## Glyceraldehyde

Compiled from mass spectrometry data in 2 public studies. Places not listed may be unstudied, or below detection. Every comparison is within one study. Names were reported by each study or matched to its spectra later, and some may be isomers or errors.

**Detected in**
• blood serum (Homo sapiens): 1 study
• liver (Mus musculus): 1 study

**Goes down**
• intermittent fasting vs control — liver tissue of mice with MAFLD-associated hepatocellular carcinoma — 2x (n=5)